# Hydrophilic metabolites in type VI glandular trichomes of wild tomato Solanum habrochaites LA1777

Type VI glandular trichomes were brushed from frozen leaves of the wild tomato Solanum habrochaites LA1777 under liquid nitrogen and purified by sieving. These trichomes are small secretory structures that make large amounts of terpenoids and other specialised metabolites. Their aqueous extract was analysed by ion-pair reversed-phase liquid chromatography with negative-mode mass spectrometry.

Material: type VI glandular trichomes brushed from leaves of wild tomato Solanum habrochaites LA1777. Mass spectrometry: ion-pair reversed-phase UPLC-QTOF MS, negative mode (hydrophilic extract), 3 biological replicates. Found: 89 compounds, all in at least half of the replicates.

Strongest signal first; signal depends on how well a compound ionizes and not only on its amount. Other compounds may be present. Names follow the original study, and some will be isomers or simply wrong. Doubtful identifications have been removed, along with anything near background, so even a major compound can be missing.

- Citric acid
- Malic acid
- UDP-glucose
- Fructose 6-phosphate
- Quinic acid
- Glutathione disulfide
- Glucose 6-phosphate
- ATP
- Glutathione
- UTP
- Glutamic acid
- Aspartic acid
- ADP
- Ascorbic acid
- Fructose 1,6-bisphosphate
- UDP-N-acetylglucosamine
- 2-C-Methylerythritol 4-phosphate
- 2-Phosphoglyceric acid
- cis-Aconitic acid
- UMP
- Inosine
- CTP
- UDP
- GTP
- Glycerol 3-phosphate
- AMP
- Sedoheptulose 1,7-bisphosphate
- S-Adenosylhomocysteine
- Cytidine
- Leucine
- Lactic acid
- Shikimic acid
- FAD
- 2-Oxoglutaric acid
- NADPH
- GDP
- NAD+
- GMP
- NADP+
- 4-(Cytidine 5'-diphospho)-2-C-methylerythritol
- Acetyl-CoA
- CMP
- CDP
- Erythrose 4-phosphate
- Ribose 5-phosphate
- Xylulose 5-phosphate
- 6-Phosphogluconic acid
- Threonine
- Sedoheptulose 7-phosphate
- Succinic acid
- Pantothenic acid
- HMG-CoA
- Glyceraldehyde 3-phosphate
- Uridine
- Valine
- Guanosine
- PRPP
- ADP-glucose
- Proline
- FMN
- NADH
- Oxaloacetic acid
- Dimethylallyl pyrophosphate
- Guanine
- 1-Hydroxy-2-methyl-2-butenyl 4-diphosphate
- 2-C-Methyl-D-erythritol 2,4-cyclodiphosphate
- cGMP
- Coenzyme A
- 3-Hydroxybutyryl-CoA
- Uracil
- Methionine
- ADP-ribose
- Tryptophan
- 1-Deoxyxylulose 5-phosphate
- Xanthosine 5'-monophosphate
- Butyryl-CoA
- IMP
- Dihydroorotic acid
- Allantoin
- 3-Dehydroshikimic acid
- 4-CDP-2-C-methyl-D-erythritol 2-phosphate
- CDP-choline
- GABA
- Dihydroxyacetone phosphate
- Inositol pentakisphosphate
- Glyceric acid
- Methylmalonyl-CoA
- Succinyl-CoA
- Phytic acid

Besides the organic acids and sugar phosphates that lead the list, the MEP pathway intermediate 2-C-methylerythritol 4-phosphate ranks among the more abundant compounds, fitting the isoprenoid output of these glands. Glutathione disulfide is higher than reduced glutathione here.